# Metabolites in sow (Sus scrofa) placenta under a control diet without added thiamine

Placentae were collected from sows fed a standard diet with no extra thiamine during gestation and lactation, snap-frozen, and extracted with cold methanol, acetonitrile and water. The extracts were profiled by untargeted hydrophilic-interaction LC-MS in positive and negative ion modes. Thiamine (vitamin B1) is the precursor of thiamine pyrophosphate, a cofactor for pyruvate dehydrogenase, 2-oxoglutarate dehydrogenase and transketolase, so it links carbohydrate breakdown to the citric acid cycle and the pentose phosphate pathway. The pig placenta is epitheliochorial, meaning the maternal and fetal tissues stay separated by intact epithelial layers.

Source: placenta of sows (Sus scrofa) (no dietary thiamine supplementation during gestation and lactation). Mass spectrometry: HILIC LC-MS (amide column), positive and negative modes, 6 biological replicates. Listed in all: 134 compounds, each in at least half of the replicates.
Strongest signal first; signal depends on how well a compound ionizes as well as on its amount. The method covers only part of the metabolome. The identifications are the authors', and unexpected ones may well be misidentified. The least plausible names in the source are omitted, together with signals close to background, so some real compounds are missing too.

Oleic acid
Lactic acid
Betaine
Palmitic acid
Glycerophosphocholine
Creatinine
Uracil
Arachidonic acid
LPC 18:1
Creatine
LPC 16:0
PC 18:1_18:1
PC 16:0_18:1
ADMA
PC 14:0_18:1
Hypoxanthine
Valine
Taurine
Isoleucine
Phenylalanine
Nicotinamide
Cholesterol sulfate
FA 22:6
LPE 18:1
Carnitine
Pyroglutamic acid
myo-Inositol
N6,N6,N6-Trimethyllysine
Pyruvic acid
Leu-Pro
Estrone sulfate
LPE 18:0
SM 34:1;O2
Histidine
Glutamic acid
Pantothenic acid
Glutamine
Indoxyl sulfate
Threonine
Tyrosine
Malic acid
Uridine
1-Methylnicotinamide
LPE 16:0
Prostaglandin E2
Ketoleucine
Succinic acid
Serine
1-Methyl-4-imidazoleacetic acid
PC O-18:1_20:4
Myristic acid
PE 18:1_18:1
Citric acid
Methionine
Glycerophosphoethanolamine
Pro-Ala
Thymidine
Sphinganine
PC 14:0_16:0
Inosine
PE P-16:0/20:4
LPC 17:0
CAR 4:0
2-Hydroxybutyric acid
PE 16:0_18:2
Xanthine
Pentadecanoic acid
Thiamine
CAR 18:1
LPC 14:0
Guanine
CAR 4:0;OH
Thymine
Pseudouridine
7-Methylguanine
Gly-Leu
PC 18:0_22:6
FA 24:1
CAR 16:0
Val-Leu
3-Hydroxy-3-methylglutaric acid
Lauric acid
Glyceric acid
Isovalerylcarnitine
4-Hydroxyphenyllactic acid
Pro-Hyp
CAR 3:0
1-Methyladenosine
N-Acetylneuraminic acid
Adenine
Fructose
DG 16:0_18:1
Uric acid
Ala-Ala
1-Methylhistidine
Ala-Gly
Val-Val
4-Acetamidobutanoic acid
Tryptophan
SM 18:1;O2/18:1
Guanosine
CAR 14:0
PS 18:1_18:1
N6-Acetyllysine
CAR 3:0;DC
PE P-18:1_18:1
CAR 6:0
2-Hydroxyisocaproic acid
N-Acetylaspartic acid
PS 16:0_18:1
Alanine
4-Guanidinobutanoic acid
Val-Phe
Deoxycytidine
Cystine
Phosphoserine
Citrulline
Adenosine
Isovalerylglycine
Carnosine
SM 32:1;O2
Indolelactic acid
7-Methylguanosine
3-Hydroxyanthranilic acid
Phe-Pro
CAR 8:0
Thr-Leu
Capric acid
PE P-18:0/18:1
Leu-Phe
Biliverdin
CAR 10:0
Kynurenic acid
UDP-N-acetylglucosamine

Free fatty acids (oleic, palmitic and arachidonic acid), lactate, betaine, glycerophosphocholine and the creatine–creatinine pair lead the list, followed by lysophosphatidylcholines and phosphatidylcholines. Estrone sulfate is among the higher-ranked compounds, which fits the pig conceptus being a major source of sulfated estrogens. Placental tissue contains maternal and fetal blood, so some compounds, such as indoxyl sulfate, may partly come from circulation, and signal intensity differs between compound classes, so ranks are not strict amounts.